TG 42:0

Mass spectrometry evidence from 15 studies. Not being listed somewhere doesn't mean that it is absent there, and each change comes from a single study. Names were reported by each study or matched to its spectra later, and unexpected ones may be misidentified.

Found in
blood plasma (Homo sapiens) | 3 studies
blood serum (Homo sapiens) | 2 studies
cultured cells (Chaetoceros tenuissimus) | 1 study
Huh7 cells (Homo sapiens) | 1 study
neuroblastoma PDX-derived organoid cells (Homo sapiens) | 1 study
urine (Homo sapiens) | 1 study
breast milk (Homo sapiens) | 1 study
esophageal squamous cell carcinoma cells (Homo sapiens) | 1 study
OVCAR-8 cells (Homo sapiens) | 1 study
monocyte-derived macrophages (Homo sapiens with Mycobacterium tuberculosis) | 1 study
liver (Mus musculus) | 1 study
ocean water column (microbial community) | 1 study